== Tyr-Gln ==

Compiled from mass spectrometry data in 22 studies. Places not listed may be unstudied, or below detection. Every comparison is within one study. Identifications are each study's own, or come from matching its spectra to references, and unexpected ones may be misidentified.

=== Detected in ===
- feces (Mus musculus); 4 studies
- saliva (Homo sapiens); 2 studies
- intestinal contents (Mus musculus); 2 studies
- cultured cells (Alexandrium pacificum); 1 study
- seed (Chenopodium album); 1 study
- seed (Chenopodium formosanum); 1 study
- seed (Chenopodium quinoa); 1 study
- liver (Eleutheronema tetradactylum); 1 study
- cecum (Gallus gallus); 1 study
- HK-2 cells (Homo sapiens); 1 study
- feces (Homo sapiens); 1 study
- tumor-associated macrophages (Mus musculus); 1 study
- intestine (Mus musculus); 1 study
- colon contents (Mus musculus); 1 study
- colon (Rattus norvegicus); 1 study
- intestine (Seriola dumerili); 1 study
- midgut (Sesamia inferens); 1 study

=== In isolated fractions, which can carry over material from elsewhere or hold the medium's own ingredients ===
- cell suspension culture, soluble fraction (Arabidopsis thaliana); 1 study
- leaf surface, surface exudates (Lactuca sativa with Escherichia coli); 1 study

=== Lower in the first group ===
- cefaclor exposure vs no antibiotic [feces of male C57BL/6J mice]: 1.5× (n=10)